# Cyclo(Pro-Tyr)

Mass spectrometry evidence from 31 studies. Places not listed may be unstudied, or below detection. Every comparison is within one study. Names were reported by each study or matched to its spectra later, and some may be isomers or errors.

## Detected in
- feces (Homo sapiens)  3 studies
- cecal contents (Gallus gallus)  2 studies
- urine (Homo sapiens)  2 studies
- feces (Mus musculus)  2 studies
- cultured cells (Bacillus siamensis)  1 study
- feces (Bos taurus)  1 study
- rectal contents (Bos taurus)  1 study
- rumen fluid (Bos taurus)  1 study
- tuber (Gastrodia elata with Heyndrickxia coagulans)  1 study
- colostrum (Homo sapiens)  1 study
- ISE6 cells (Ixodes scapularis with Anaplasma phagocytophilum)  1 study
- ISE6 cells (Ixodes scapularis with Borrelia burgdorferi)  1 study
- ISE6 cells (Ixodes scapularis with Rickettsia buchneri)  1 study
- duodenal contents (Mus musculus)  1 study
- jejunal contents (Mus musculus)  1 study
- ileal contents (Mus musculus)  1 study
- colon contents (Mus musculus)  1 study
- leaf (Nicotiana tabacum with Bacillus velezensis)  1 study
- mycelium (Verticillium dahliae)  1 study
- compost (microbial community)  1 study
- aerobic granular sludge (microbial community)  1 study
- hindgut (microbial community with Bombus terrestris)  1 study

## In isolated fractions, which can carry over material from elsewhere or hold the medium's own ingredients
- cultured cells, culture medium (Akkermansia muciniphila)  1 study
- cultured cells, culture medium (Bacillus sp. HC-1)  1 study
- cultured cells, culture medium (Bacillus subtilis)  1 study
- root apoplastic fluid, culture medium (Brassica rapa with Pseudomonas sp.)  1 study
- cultured cells, culture medium (Gordonia sp. HAEJ-1)  1 study
- cultured cells, culture medium (Klebsiella aerogenes)  1 study
- cultured cells, culture medium (Leucobacter sp. HA-1 with Bacillus sp. HC-1)  1 study
- cultured cells, culture medium (Leucobacter sp. HA-1 with Gordonia sp. HAEJ-1)  1 study
- cultured cells, culture medium (Limosilactobacillus fermentum)  1 study
- cultured cells, culture medium (Morganella morganii)  1 study
- cultured cells, culture medium (Myxococcus xanthus)  1 study
- cultured cells, culture medium (Proteus mirabilis)  1 study
- cultured cells, culture medium (Providencia stuartii)  1 study
- gut microbiome culture, culture medium (microbial community)  1 study
- in vitro gut fermenter, ascending colon compartment, culture medium (microbial community)  1 study
- in vitro gut fermenter, transverse colon compartment, culture medium (microbial community)  1 study
- in vitro gut fermenter, descending colon compartment, culture medium (microbial community)  1 study

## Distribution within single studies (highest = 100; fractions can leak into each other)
- Homo sapiens: in vitro gut fermenter, descending colon compartment culture medium 100, in vitro gut fermenter, transverse colon compartment culture medium 97, in vitro gut fermenter, ascending colon compartment culture medium 88, feces 3

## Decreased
- infants vs their mothers, 3 months postpartum, in stool of human infants vs stool of postpartum mothers: 43× (n=41)